SM 18:1;O2/26:0

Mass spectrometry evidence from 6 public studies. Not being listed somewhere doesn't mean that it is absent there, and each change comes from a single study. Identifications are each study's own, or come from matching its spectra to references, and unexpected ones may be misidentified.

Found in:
- blood (Homo sapiens): 1 study
- blood plasma (Homo sapiens): 1 study
- EO771 cells (Mus musculus): 1 study
- milk (Mus musculus): 1 study
- eye (Mus musculus): 1 study
- blubber (Tursiops truncatus): 1 study

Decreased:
- mouse EO771 breast cancer cells | palmitoleic acid (5 µM, 2 days) vs DMSO | 3.8x (n=3)